## Methylglutaric acid

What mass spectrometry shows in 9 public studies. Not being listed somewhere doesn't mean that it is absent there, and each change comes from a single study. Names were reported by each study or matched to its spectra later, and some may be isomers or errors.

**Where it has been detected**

feces (Homo sapiens): 3 studies
urine (Homo sapiens): 2 studies
blood serum (Homo sapiens): 1 study
blood plasma (Homo sapiens): 1 study
beer residue (Hordeum vulgare with Triticum dicoccon): 1 study
feces (Mus musculus): 1 study

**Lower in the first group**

inflammatory bowel disease vs healthy controls — human feces — 1.9× (n=43)